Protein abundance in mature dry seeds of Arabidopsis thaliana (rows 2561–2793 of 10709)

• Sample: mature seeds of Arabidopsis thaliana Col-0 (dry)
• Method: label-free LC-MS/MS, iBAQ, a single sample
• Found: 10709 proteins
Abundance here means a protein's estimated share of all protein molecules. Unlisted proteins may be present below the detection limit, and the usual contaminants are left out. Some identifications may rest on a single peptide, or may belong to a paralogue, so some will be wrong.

Chlorophyll(ide) b reductase NOL, chloroplastic (NOL) [Q8LEU3]: 23 ppm; Peroxisome biogenesis protein 19-2 (PEX19-2) [Q94EI3]: 23 ppm; Shikimate kinase 2, chloroplastic (SK2) [Q8GY88]: 23 ppm; Syntaxin-132 (SYP132) [Q8VZU2]: 23 ppm; AP-2 complex subunit alpha-2 (ALPHAC-AD) [Q8LPK4]: 23 ppm; AT5G40490: 23 ppm; Splicing factor 3B subunit 6-like protein (At5g12190) [Q9FMP4]: 23 ppm; Transmembrane protein (At5g58100) [AT5G58100]: 23 ppm; ATP-dependent Clp protease proteolytic subunit-related protein 2, chloroplastic (CLPR2) [Q9XJ36]: 23 ppm; Large ribosomal subunit protein uL18c (RPL18) [Q9SX68]: 23 ppm; Photosystem II repair protein PSB27-H1, chloroplastic (PSB27-1) [Q9LR64]: 23 ppm; L-ascorbate oxidase (At5g21105) [AT5G21105]: 23 ppm; ATP-dependent Clp protease proteolytic subunit 3, chloroplastic (CLPP3) [Q9SXJ6]: 23 ppm; Peroxisomal (S)-2-hydroxyacid oxidase GLO4 (GLO4) [Q9LJH5]: 23 ppm; Gamma-glutamyl peptidase 1 (GGP1) [Q9M0A7]: 23 ppm; Alpha-1,3-mannosyl-glycoprotein 2-beta-N-acetylglucosaminyltransferase (GNTI) [Q9XGM8]: 23 ppm; Spliceosome associated protein-like (At4g21660) [AT4G21660]: 23 ppm; Phospholipase A(1) LCAT3 (LCAT3) [Q93V61]: 23 ppm; (thale cress) hypothetical protein (At3g03270) [AT3G03270]: 23 ppm; Probable carboxylesterase 5 (CXE5) [Q9FX94]: 23 ppm; Chaperone protein ClpB4, mitochondrial (CLPB4) [Q8VYJ7]: 23 ppm; AT-hook motif nuclear-localized protein 17 (AHL17) [Q9LTA2]: 22 ppm.
(thale cress) hypothetical protein (At3g18580) [AT3G18580]: 22 ppm; AT5G08580: 22 ppm; AT3G11070: 22 ppm; Protein CONTINUOUS VASCULAR RING 1 (COV1) [F4IUE7]: 22 ppm; ATP-dependent Clp protease proteolytic subunit 6, chloroplastic (CLPP6) [Q9SAA2]: 22 ppm; Aspartate--tRNA ligase 1, cytoplasmic (At4g26870) [Q8H104]: 22 ppm; UBP1-associated protein 2C (UBA2C) [Q9LKA4]: 22 ppm; Coatomer subunit epsilon-1 (At1g30630) [Q9SA78]: 22 ppm; V-type proton ATPase subunit c''1 (VHA-c''1) [Q9SZY7]: 22 ppm; Proliferating cell nuclear antigen 2 (PCNA2) [Q9ZW35]: 22 ppm; Membrane magnesium transporter (At5g03345) [Q2HIM5]: 22 ppm; Aquaporin PIP2-1 (PIP2-1) [P43286]: 22 ppm; MsrB domain-containing protein (At2g17705) [AT2G17705]: 22 ppm; Nascent polypeptide-associated complex subunit alpha-like protein 4 (At4g10480) [Q9SZY1]: 22 ppm; Methylcrotonoyl-CoA carboxylase beta chain, mitochondrial (MCCB) [Q9LDD8]: 22 ppm; Glutathione S-transferase U17 (GSTU17) [Q9FUS8]: 22 ppm; Large ribosomal subunit protein uL4c (RPL4) [O50061]: 22 ppm; HINT 2 (At1g31160) [AT1G31160]: 22 ppm; SufE-like protein 1, chloroplastic/mitochondrial (SUFE1) [Q84W65]: 22 ppm; (thale cress) hypothetical protein (At5g23535) [AT5G23535]: 22 ppm; (thale cress) hypothetical protein (At1g79390) [AT1G79390]: 22 ppm; Partner of Y14 and mago (PYM) [Q9LPZ4]: 22 ppm.
Beta-galactosidase 10 (BGAL10) [Q9FN08]: 22 ppm; NADH dehydrogenase [ubiquinone] 1 alpha subcomplex assembly factor 3 (At2g44525) [AT2G44525]: 22 ppm; Serine/threonine-protein kinase SRK2B (SRK2B) [Q9C958]: 22 ppm; Hexokinase-like 1 protein (At1g47840) [Q9FZG4]: 22 ppm; Uncharacterized GPI-anchored protein At3g06035 (At3g06035) [Q84MC0]: 22 ppm; DnaJ protein P58IPK homolog (P58IPK) [Q9LYW9]: 22 ppm; Spermine synthase (SPMS) [Q94BN2]: 22 ppm; Phosphomannomutase (PMM) [O80840]: 22 ppm; DNA-directed RNA polymerase subunit (At1g01210) [AT1G01210]: 22 ppm; DNAJ heat shock family protein (At4g28480) [AT4G28480]: 22 ppm; Chaperonin 60 subunit beta 3, chloroplastic (CPN60B3) [C0Z361]: 22 ppm; Beta-galactosidase (At3g27930) [AT3G27930]: 22 ppm; Lon protease homolog 1, mitochondrial (LON1) [P93655]: 22 ppm; Nascent polypeptide-associated complex subunit alpha-like protein 2 (At3g49470) [Q94JX9]: 22 ppm; At4g13160 (At4g13160) [AT4G13160]: 22 ppm; Tubulin beta-6 chain (TUBB6) [P29514]: 22 ppm; Flavonol 3-O-glucosyltransferase UGT89B1 (UGT89B1) [Q9C9B0]: 22 ppm; Electron transfer flavoprotein subunit beta, mitochondrial (ETFB) [Q9LSW8]: 22 ppm; AT5G43960: 22 ppm; Putative disease resistance RPP13-like protein 1 (RPPL1) [Q9LRR4]: 22 ppm; Serine-threonine kinase receptor-associated protein (At1g52730) [AT1G52730]: 22 ppm; Uncharacterized aarF domain-containing protein kinase At5g05200, chloroplastic (At5g05200) [Q9ASX5]: 22 ppm.
Protein SRG1 (SRG1) [Q39224]: 22 ppm; Serine/threonine-protein kinase VIK (VIK) [Q9XI87]: 22 ppm; Probable zinc metalloprotease EGY2, chloroplastic (EGY2) [Q9FFK3]: 22 ppm; Very-long-chain (3R)-3-hydroxyacyl-CoA dehydratase PASTICCINO 2 (PAS2) [Q8VZB2]: 22 ppm; Uncharacterized protein (At1g01725) [AT1G01725]: 22 ppm; Large ribosomal subunit protein P2w (RPP2D) [Q9LXM8]: 22 ppm; Probable WRKY transcription factor 25 (WRKY25) [O22921]: 22 ppm; Protein VAC14 homolog (VAC14) [Q9ZU97]: 22 ppm; At3g05625 (At3g05625) [AT3G05625]: 22 ppm; PsbP domain-containing protein 1, chloroplastic (PPD1) [O23403]: 22 ppm; Ferredoxin-dependent glutamate synthase 1, chloroplastic/mitochondrial (GLU1) [Q9ZNZ7]: 22 ppm; Coiled-coil domain-containing protein SCD2 (SCD2) [Q8RWD5]: 22 ppm; AT5G59840: 22 ppm; COP9 signalosome complex subunit 4 (CSN4) [Q8L5U0]: 21 ppm; Large ribosomal subunit protein uL13w (RPL13AD) [Q9FKC0]: 21 ppm; Adaptin ear-binding coat-associated protein 1 NECAP-1 (At3g58600) [AT3G58600]: 21 ppm; Peptidyl-prolyl cis-trans isomerase CYP22 (CYP22) [Q9ZVJ4]: 21 ppm; UDP-glycosyltransferase 71B8 (UGT71B8) [Q9LSY4]: 21 ppm; Large ribosomal subunit protein bL31c (RPL31) [Q9FWS4]: 21 ppm; GDP-mannose 4,6 dehydratase 2 (MUR1) [P93031]: 21 ppm; AT3G56430: 21 ppm; Superoxide dismutase [Fe] 2, chloroplastic (FSD2) [Q9LU64]: 21 ppm.
Plant intracellular Ras-group-related LRR protein 8 (PIRL8) [Q8RWE5]: 21 ppm; Ricin B-like lectin EULS3 (EULS3) [Q945P1]: 21 ppm; Glutathione S-transferase U4 (GSTU4) [Q9ZW27]: 21 ppm; (thale cress) hypothetical protein (At5g61220) [AT5G61220]: 21 ppm; Heat shock protein 21, chloroplastic (HSP21) [P31170]: 21 ppm; Translin family protein (At2g37020) [AT2G37020]: 21 ppm; Vacuolar-processing enzyme delta-isozyme (dVPE) [Q9LJX8]: 21 ppm; Mitochondrial adenine nucleotide transporter ADNT1 (ADNT1) [O04619]: 21 ppm; Ubiquitin-activating enzyme E1 2 (UBA2) [P92974]: 21 ppm; (thale cress) hypothetical protein (At3g11800) [AT3G11800]: 21 ppm; Serine/arginine-rich splicing factor SR34A (SR34A) [A2RVS6]: 21 ppm; ATP sulfurylase 1, chloroplastic (APS1) [Q9LIK9]: 21 ppm; Large ribosomal subunit protein bL27c (RPL27) [Q9FLN4]: 21 ppm; V-type proton ATPase subunit B2 (VHA-B2) [Q9SZN1]: 21 ppm; Small ribosomal subunit protein uS7cz/uS7cy (rps7-A) [P61841]: 21 ppm; Glyoxylate/succinic semialdehyde reductase 2, chloroplastic (GLYR2) [F4I907]: 21 ppm; ABC transporter B family member 25, mitochondrial (ABCB25) [Q9LVM1]: 21 ppm; Chloroplastic lipocalin (CHL) [Q9STS7]: 21 ppm; Carbamoyl phosphate synthase arginine-specific large chain, chloroplastic (CARB) [Q42601]: 21 ppm; RNA-binding protein BRN1 (BRN1) [Q8LFS6]: 21 ppm; ATP synthase protein MI25 (ATP4) [Q04613]: 21 ppm; Protein NRT1/ PTR FAMILY 8.3 (NPF8.3) [P46032]: 21 ppm.
Dem protein (At3g19240) [AT3G19240]: 21 ppm; Adenylosuccinate lyase (At1g36280) [AT1G36280]: 21 ppm; V-type proton ATPase subunit a2 (VHA-a2) [Q9SJT7]: 21 ppm; Protein OCTOPUS (OPS) [Q9SS80]: 21 ppm; E3 ubiquitin-protein ligase RGLG4 (RGLG4) [Q9SAL0]: 21 ppm; Cinnamyl alcohol dehydrogenase 5 (CAD5) [O49482]: 21 ppm; AP-1 complex subunit gamma-1 (GAMMA-ADR) [Q84K16]: 21 ppm; Protein disulfide-isomerase like 2-2 (PDIL2-2) [Q9MAU6]: 21 ppm; Fasciclin-like arabinogalactan protein 5 (FLA5) [O49586]: 21 ppm; sks17 [AT5G66920]: 21 ppm; Peptidyl-prolyl cis-trans isomerase CYP26-2, chloroplastic (CYP26-2) [F4HTT6]: 21 ppm; DUF1279 domain-containing protein (At2g20940) [AT2G20940]: 21 ppm; AT3G52500: 21 ppm; Probable glutathione peroxidase 2 (GPX2) [O04922]: 21 ppm; DEAD-box ATP-dependent RNA helicase 50 (RH50) [Q8GUG7]: 21 ppm; AT4G38040 protein (At4g38040) [AT4G38040]: 21 ppm; ER membrane protein complex subunit 2 (At3g04830) [AT3G04830]: 21 ppm; Aldo/keto reducatase family protein (At1g04420) [AT1G04420]: 21 ppm; 11-beta-hydroxysteroid dehydrogenase-like 6 (HSD6) [Q9LUE4]: 21 ppm; Transmembrane emp24 domain-containing protein p24delta6 (At3g10780) [F4J4Y0]: 21 ppm; FACT complex subunit SPT16 (SPT16) [O82491]: 21 ppm; UDP-glycosyltransferase 74B1 (UGT74B1) [O48676]: 21 ppm.
Ornithine aminotransferase, mitochondrial (DELTA-OAT) [Q9FNK4]: 21 ppm; Large ribosomal subunit protein bL21c (RPL21) [P51412]: 21 ppm; AT1G20220: 21 ppm; Carbamoyl phosphate synthase small chain, chloroplastic (CARA) [Q9LVW7]: 21 ppm; Nudix hydrolase 26, chloroplastic (NUDT26) [Q9CAF2]: 21 ppm; DnaJ protein ERDJ2A (ERDJ2A) [Q0WT48]: 21 ppm; Basic endochitinase B (CHI-B) [P19171]: 21 ppm; NifU-like protein 4, mitochondrial (NIFU4) [Q9LIG6]: 21 ppm; Nuclear pore complex protein GP210 (GB210) [F4KHD8]: 21 ppm; Myosin XI-K headless derivative (At5g20470) [AT5G20470]: 21 ppm; Polygalacturonase inhibitor 1 (PGIP1) [Q9M5J9]: 21 ppm; Pumilio homolog 2 (APUM2) [Q9ZW06]: 21 ppm; Dehydration-responsive element-binding protein 2D (DREB2D) [Q9LQZ2]: 21 ppm; Nuclear cap-binding protein subunit 1 (ABH1) [Q9SIU2]: 21 ppm; Serine carboxypeptidase-like 7 (SCPL7) [Q9SQX6]: 21 ppm; Signal peptidase complex subunit 2 (At4g04200) [AT4G04200]: 21 ppm; Small ribosomal subunit protein uS8c (rps8) [P56801]: 21 ppm; AT4G32605 protein (At4g32605) [AT4G32605]: 21 ppm; Heat shock 70 kDa protein 15 (HSP70-15) [F4HQD4]: 21 ppm; Serine/threonine-protein kinase STY17 (STY17) [Q8RWL6]: 21 ppm; Uncharacterized protein At3g62530 (At3g62530) [AT3G62530]: 21 ppm; 5-oxoprolinase 1 (OXP1) [Q9FIZ7]: 21 ppm.
ATPase 4, plasma membrane-type (AHA4) [Q9SU58]: 21 ppm; (thale cress) hypothetical protein (At1g75090) [AT1G75090]: 21 ppm; TMPIT-like protein (At4g10430) [AT4G10430]: 21 ppm; (thale cress) hypothetical protein (At5g55640) [AT5G55640]: 20 ppm; Heterogeneous nuclear ribonucleoprotein 1 (RNP1) [Q8W034]: 20 ppm; Uncharacterized protein (At1g15230) [AT1G15230]: 20 ppm; Mitogen-activated protein kinase 6 (MPK6) [Q39026]: 20 ppm; Cullin-associated NEDD8-dissociated protein 1 (CAND1) [Q8L5Y6]: 20 ppm; 2-oxoglutarate (2OG) and Fe(II)-dependent oxygenase superfamily protein (At5g48020) [AT5G48020]: 20 ppm; Pre-mRNA-processing factor 19 homolog 1 (PRP19A) [Q94BR4]: 20 ppm; Short-chain dehydrogenase reductase 3a (SDR3a) [O80713]: 20 ppm; Protein CLP1 homolog (CLPS3) [Q9SR06]: 20 ppm; (thale cress) hypothetical protein (At1g72230) [AT1G72230]: 20 ppm; Serine/threonine/tyrosine-protein kinase HT1 (HT1) [Q2MHE4]: 20 ppm; Ribonuclease J (RNJ) [Q84W56]: 20 ppm; Probable cysteine protease RD19C (RD19C) [Q9SUL1]: 20 ppm; Signal peptidase complex subunit 1 (At4g40042) [AT4G40042]: 20 ppm; 26S proteasome non-ATPase regulatory subunit 13 homolog A (RPN9A) [Q8RWF0]: 20 ppm; Expressed protein (At2g36145) [AT2G36145]: 20 ppm; Acid phosphatase (At4g29270) [AT4G29270]: 20 ppm; Ethylene-responsive transcription factor RAP2-1 (RAP2-1) [Q8LC30]: 20 ppm; DNA gyrase subunit A, chloroplastic/mitochondrial (GYRA) [Q9CAF6]: 20 ppm.
Uncharacterized protein At1g76010 (At1g76010) [AT1G76010]: 20 ppm; Glucan endo-1,3-beta-glucosidase 5 (At4g31140) [Q9M088]: 20 ppm; Nuclear-pore anchor (NUA) [A4GSN8]: 20 ppm; AT1G51400: 20 ppm; CHCH domain-containing protein (At5g18920) [AT5G18920]: 20 ppm; 2-oxoglutarate (2OG) and Fe(II)-dependent oxygenase superfamily protein (At5g54000) [AT5G54000]: 20 ppm; AT3G62370 protein (At3g62370) [AT3G62370]: 20 ppm; Actin-related protein 7 (ARP7) [Q8L4Y5]: 20 ppm; Ubiquitin fusion degradation UFD1 family protein (At4g38930) [AT4G38930]: 20 ppm; Dynamin-related protein 3B (DRP3B) [Q8LFT2]: 20 ppm; Probable cytochrome c oxidase subunit 5C-1 (At2g47380) [O22912]: 20 ppm; (thale cress) hypothetical protein (At1g23205) [AT1G23205]: 20 ppm; Protein HEAT INTOLERANT 4 (HIT4) [A2RVJ8]: 20 ppm; Cycloartenol synthase (CAS1) [P38605]: 20 ppm; AT3g08780/F17O14_25 (At3g08780) [AT3G08780]: 20 ppm; Probable carboxylesterase 8 (CXE8) [O64640]: 20 ppm; Uncharacterized protein At1g36050 (At1g36050) [AT1G36050]: 20 ppm; Uncharacterized protein (At1g14210) [AT1G14210]: 20 ppm; Calvin cycle protein CP12-1, chloroplastic (CP12-1) [O22914]: 20 ppm; Nucleic acid binding/RNA binding protein (At2g02570) [AT2G02570]: 20 ppm; Vesicle-associated membrane protein 727 (VAMP727) [Q9M376]: 20 ppm; Uncharacterized protein At3g03340 (At3g03340) [AT3G03340]: 20 ppm.
Delta(3,5)-Delta(2,4)-dienoyl-CoA isomerase, peroxisomal (DCI1) [Q9FHR8]: 20 ppm; 7-dehydrocholesterol reductase (DWF5) [Q9LDU6]: 20 ppm; Eukaryotic peptide chain release factor subunit 1-3 (ERF1-3) [P35614]: 20 ppm; Large ribosomal subunit protein uL15x (RPL27AC) [P49637]: 20 ppm; Initiation factor 4F subunit (DUF1350) (At3g43540) [AT3G43540]: 20 ppm; Putative H/ACA ribonucleoprotein complex subunit 1-like protein 1 (At3g03920) [Q8VZT0]: 20 ppm; Large ribosomal subunit protein uL6x (RPL9D) [Q9SZX9]: 20 ppm; HIPL2 protein (HIPL2) [Q94F08]: 20 ppm; 12-oxophytodienoate reductase 1 (OPR1) [Q8LAH7]: 20 ppm; Long chain acyl-CoA synthetase 7, peroxisomal (LACS7) [Q8LKS5]: 20 ppm; Universal stress protein A-like protein (At3g01520) [Q8LGG8]: 20 ppm; DEAD-box ATP-dependent RNA helicase 21 (RH21) [P93008]: 20 ppm; Protein RETICULATA-RELATED 3, chloroplastic (RER3) [Q9C9Z2]: 20 ppm; Sm-like protein LSM4 (LSM4) [F4K4E3]: 20 ppm; Ubiquinone biosynthesis protein COQ4 homolog, mitochondrial (At2g03690) [Q9ZPR0]: 20 ppm; Eukaryotic translation initiation factor NCBP (NCBP) [Q9FK59]: 20 ppm; PHD finger protein ALFIN-LIKE 6 (AL6) [Q8S8M9]: 20 ppm; Eukaryotic translation initiation factor 4B2 (EIF4B2) [Q9SAD7]: 20 ppm; Pre-mRNA-processing-splicing factor 8A (PRP8A) [Q9SSD2]: 20 ppm; Translocase of chloroplast 159, chloroplastic (TOC159) [O81283]: 20 ppm; Cytochrome c oxidase, subunit Vib family protein (At5g58005) [AT5G58005]: 20 ppm; Rhodanese-like/PpiC domain-containing protein 12, chloroplastic (At5g19370) [Q93WI0]: 20 ppm.
Translation initiation factor IF-2 like protein (At1g76810) [AT1G76810]: 20 ppm; Glucan endo-1,3-beta-glucosidase 13 (At5g56590) [Q9FJU9]: 20 ppm; Chloride conductance regulatory protein ICln (At5g62290) [Q9LVA7]: 20 ppm; AT4G29260: 20 ppm; HIPL1 protein (HIPL1) [Q9SSG3]: 20 ppm; (thale cress) hypothetical protein (At4g15750) [AT4G15750]: 20 ppm; NADH dehydrogenase [ubiquinone] iron-sulfur protein 6, mitochondrial (At3g03070) [Q9M9M6]: 20 ppm; V-type proton ATPase subunit G2 (VHA-G2) [O82629]: 20 ppm; Photosystem I reaction center subunit N, chloroplastic (PSAN) [P49107]: 19 ppm; CASP-like protein 1E2 (At4g15620) [O23413]: 19 ppm; Abscisic acid receptor PYR1 (PYR1) [O49686]: 19 ppm; Protein TRACHEARY ELEMENT DIFFERENTIATION-RELATED 6 (TED6) [Q8LBX7]: 19 ppm; Cytochrome b5 isoform B (CYTB5-B) [O48845]: 19 ppm.